# Negative-mode metabolite changes in Mesotaenium endlicherianum 6 h after the start of a 3 h UV-B exposure

Mesotaenium endlicherianum is a unicellular zygnematophyte, part of the algal group most closely related to land plants. Cells grown on cellophane over solid medium received 3 h of UV-B from lamps peaking at 311 nm. They were harvested 6 h after exposure began and compared with cells kept under the same visible light without UV-B. Freeze-dried cells were extracted in aqueous methanol, and the results were normalized to dry weight.

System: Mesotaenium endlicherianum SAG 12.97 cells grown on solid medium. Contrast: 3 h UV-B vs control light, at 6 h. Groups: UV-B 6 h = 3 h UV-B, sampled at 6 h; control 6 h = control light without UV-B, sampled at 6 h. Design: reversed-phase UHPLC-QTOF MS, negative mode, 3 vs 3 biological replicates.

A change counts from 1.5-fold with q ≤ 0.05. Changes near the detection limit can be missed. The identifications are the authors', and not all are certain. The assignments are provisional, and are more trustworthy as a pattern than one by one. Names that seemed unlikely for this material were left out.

Of 41 compounds tested, 14 were higher and 2 lower in “UV-B 6 h” than in “control 6 h”.

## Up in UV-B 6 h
Ketoleucine; 9.2×, 2/2 agree, q=0.0006
Isoleucine; 7.8×, 3/3 agree, q=0.0002
Phenylalanine; 5.2×, 3/3 agree, q=0.0003
Succinic acid; 4.2×, 3/3 agree, q=0.0003
Tryptophan; 4.2×, 3/3 agree, q=0.0003
Alanine; 3.9×, 3/3 agree, q=0.0005
Xanthine; 3.1×, 3/3 agree, q=0.01
5'-Methylthioadenosine; 3×, 3/3 agree, q=0.002
3-Methyl-2-oxobutanoic acid; 3×, 2/2 agree, q=0.02
Phosphoenolpyruvic acid; 2.8×, 3/3 agree, q=0.008
Fumaric acid; 2.6×, 3/3 agree, q=0.01
Guanosine; 2.5×, 3/3 agree, q=0.005
Pantothenic acid; 2×, 3/3 agree, q=0.05
Uridine; 2×, 3/3 agree, q=0.01

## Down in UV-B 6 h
cis-Aconitic acid; 2.8×, 3/3 agree, q=0.002
Arginine; 2×, 3/3 agree, q=0.008

Branched-chain amino acids and their keto acids lead the increases: ketoleucine rose 9.2-fold, isoleucine 7.8-fold and 3-methyl-2-oxobutanoic acid 3.0-fold. Phenylalanine and tryptophan also rose. Among organic acids, succinic and fumaric acid went up while cis-aconitic acid went down.